## Metabolites in feces of healthy male C57BL/6J mice (positive-ion LC-MS)

Fecal pellets from healthy 8-week-old male C57BL/6J mice served as the untreated reference group in a study testing flaxseed lignans against experimental autoimmune myasthenia gravis. Each mouse was kept alone in a clean cage for a day before collection. Extracts were profiled by untargeted reversed-phase LC-MS in positive-ion mode.

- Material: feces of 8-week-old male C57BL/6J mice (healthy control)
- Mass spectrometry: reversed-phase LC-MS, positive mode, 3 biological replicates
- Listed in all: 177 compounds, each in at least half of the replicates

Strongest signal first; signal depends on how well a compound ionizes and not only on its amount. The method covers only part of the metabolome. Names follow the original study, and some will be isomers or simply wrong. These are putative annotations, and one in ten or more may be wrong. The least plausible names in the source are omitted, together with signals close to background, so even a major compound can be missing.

1. Isoleucine
2. LPC 16:0
3. Valine
4. Tryptophan
5. Stercobilin
6. Proline
7. LPC 18:2
8. Methionine
9. Tyrosine
10. Urobilin
11. LPC 18:1
12. Citrulline
13. LPC 18:0
14. Leu-Pro
15. Thymine
16. Pantothenic acid
17. LPE 16:0
18. Phe-Pro
19. Uracil
20. Oleoyl ethanolamide
21. Lysine
22. Choline
23. Urocanic acid
24. 3,7-Dihydroxy-12-oxocholanoic acid
25. gamma-Glu-Ile
26. Phytosphingosine
27. Ile-Glu
28. 12,13-DiHOME
29. Trigonelline
30. Indole-3-carboxaldehyde
31. Riboflavin
32. Gly-Leu
33. 5-Aminovaleric acid betaine
34. Val-Ile
35. Palmitoylethanolamide
36. 7-Ketodeoxycholic acid
37. gamma-Glu-Val
38. Dehydrophytosphingosine
39. SPB 18:0;O2
40. Threonine
41. Gly-Ile
42. gamma-Glu-Phe
43. Tyr-Pro
44. Val-Val
45. Thr-Ile
46. Methionine sulfoxide
47. Adenine
48. Val-Leu
49. Thr-Leu
50. Thr-Pro
51. LPE 18:0
52. Leu-Glu
53. Stigmasterol
54. 5-Hydroxyindoleacetic acid
55. Val-Pro
56. Lys-Leu
57. LPC 16:1
58. Ile-Leu
59. Ile-Val
60. Ile-Ile
61. Guanine
62. LPE 18:2
63. Adenosine
64. Gly-Phe
65. Spermidine
66. Ser-Ile
67. LPE 18:1
68. CAR 16:0
69. NAE 14:0
70. Leu-Leu
71. Cytosine
72. Gly-Pro
73. Creatine
74. MG 18:1
75. Thiamine
76. Histidine
77. Bilirubin
78. Deoxyadenosine
79. Ala-Leu
80. Indole-3-carboxylic acid
81. Daidzein
82. Pyroglutamic acid
83. N1-Acetylspermidine
84. Ser-Leu
85. Pro-Asp
86. Gly-Val
87. Glutamine
88. Gln-Ile
89. Val-Glu
90. Histamine
91. Phe-Val
92. Serine
93. Ala-Pro
94. Tryptamine
95. Thr-Phe
96. Glu-Ile
97. LPC 14:0
98. Arg-Ile
99. Trp-Val
100. Guanosine
101. Ile-Gly
102. Asn-Leu
103. Asn-Ile
104. Pro-Asn
105. 3-Hydroxyanthranilic acid
106. Pro-Hyp
107. Ala-Phe
108. Ile-Trp
109. Gln-Leu
110. Pro-Ala
111. Glu-Tyr
112. Stachydrine
113. Ala-Val
114. Glu-Ala
115. N1,N12-Diacetylspermine
116. Oxindole
117. Hippuric acid
118. Asp-Leu
119. Thymidine
120. N2-Acetylornithine
121. Creatinine
122. Glycitein
123. N-Acetylcadaverine
124. Glu-Leu
125. CAR 3:0
126. Enterolactone
127. Glycocholic acid
128. Pro-Phe
129. Asp-Ile
130. Pyridoxine
131. His-Pro
132. Pro-Pro
133. N-Acetylputrescine
134. His-Phe
135. Ile-Ala
136. Phe-Glu
137. Pro-Arg
138. 4-Guanidinobutanoic acid
139. Phenethylamine
140. Phe-Phe
141. Indole-3-acetamide
142. Tyr-Ile
143. Thr-Glu
144. Ile-Asp
145. Ornithine
146. 5-Methyluridine
147. Phe-Leu
148. Asn-Phe
149. CAR 4:0
150. Gln-Phe
151. Hyp-Pro
152. Lys-Tyr
153. Thr-Tyr
154. Trp-Leu
155. Ser-Trp
156. Ser-Val
157. Phe-Ala
158. Anthranilic acid
159. Imidazolelactic acid
160. Tyr-Phe
161. Trp-Glu
162. Ala-Trp
163. Ile-Asn
164. Leu-Asn
165. Ser-Tyr
166. Biotin
167. Indoleacrylic acid
168. Trimethylamine N-oxide
169. Tyr-Lys
170. Ile-Gln
171. Asp-Phe
172. Glycine
173. Trp-Gly
174. Gly-Tyr
175. Isovalerylglycine
176. Trp-Phe
177. Cadaverine

Isoleucine ranks highest and valine is also near the top, and many short dipeptides appear, consistent with protein digestion in the gut. Stercobilin, which gives feces their brown colour, and urobilin are bacterial breakdown products of bilirubin. Lysophosphatidylcholines such as LPC 16:0 and LPC 18:2 are also abundant.